Metabolites in seminal plasma of healthy men, positive-mode LC-MS

Seminal plasma from healthy men was profiled by untargeted reverse-phase LC-MS in positive ion mode. These men were controls in a study of hypogonadotropic hypogonadism. The epididymis secretes large amounts of carnitine and choline compounds into semen, and the accessory glands add lipids and sugars.

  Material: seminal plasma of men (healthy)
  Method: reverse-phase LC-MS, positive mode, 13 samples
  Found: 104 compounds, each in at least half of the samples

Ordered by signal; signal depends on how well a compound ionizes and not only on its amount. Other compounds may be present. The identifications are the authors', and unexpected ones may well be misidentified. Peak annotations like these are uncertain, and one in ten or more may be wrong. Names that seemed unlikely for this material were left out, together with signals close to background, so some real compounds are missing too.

  Choline
  N-Acetylglucosamine
  CAR 2:0
  SM 34:1;O2
  PC 16:0_18:1
  LPC 16:0
  CAR 4:0
  PC 16:0_22:6
  LPC 18:0
  PC 16:0_18:2
  CAR 3:0
  Isovalerylcarnitine
  Adenosine
  MG 16:0
  PC 18:1_18:1
  CAR 4:0;OH
  Cer 18:1;O2/16:0
  PE 18:0_22:6
  LPC 18:1
  Creatinine
  MG 18:0
  Betaine
  PC 16:0_16:0
  PC 18:0_22:6
  Cholesterol
  SM 18:1;O2/18:0
  Tyrosine
  Arginine
  Isoleucine
  CAR 5:0;OH
  Carnitine
  CAR 6:0
  Leu-Pro
  PE 16:0_18:1
  PE 16:0_22:6
  Sphinganine
  SM 18:1;O2/24:1
  CAR 16:0
  Phenylalanine
  SM 18:1;O2/18:1
  5'-Methylthioadenosine
  Nicotinamide
  Creatine
  Uridine
  Valine
  Cer 18:1;O2/14:0
  Phe-Thr
  Trigonelline
  Asp-Arg
  N1-Methyl-2-pyridone-5-carboxamide
  Lys-Gln
  CAR 18:0
  Guanine
  CAR 18:1
  CAR 8:0
  Hypoxanthine
  Lys-Gly
  CAR 14:0
  Glutamic acid
  MG 18:1
  Arg-Gln
  Cytosine
  Paraxanthine
  PC O-16:0/20:4
  Arg-His
  LPC 14:0
  Urea
  CAR 12:0
  Tyr-Leu
  Lys-Ala
  Glycerophosphoethanolamine
  Sphingosine
  DG 18:1_18:2
  Caffeine
  Lys-Thr
  CAR 18:2
  Glutamine
  Asp-Leu
  Serine
  CAR 10:0
  Glucose 6-phosphate
  Arg-Pro
  Deoxycytidine
  Leu-Val
  Ala-Glu
  HexCer 18:1;O2/18:0
  Deoxyadenosine
  7-Methylxanthine
  Asn-Gln
  4-Acetamidobutanoic acid
  Leu-Trp
  3-Methylglutarylcarnitine
  Phe-Gln
  Asn-Gly
  Methionine
  Glutarylcarnitine
  CAR 3:0;DC
  HexCer 18:1;O2/24:1
  Asn-Arg
  AMP
  CMP
  Lys-Pro
  Asn-Ser
  Asn-Asp

Choline, N-acetylglucosamine and acetylcarnitine (CAR 2:0) are the most intense compounds, followed by sphingomyelin and phosphatidylcholines. A broad series of short- and long-chain acylcarnitines is present, consistent with the epididymal contribution of carnitine to semen. Several phospholipids carry docosahexaenoate (22:6) chains.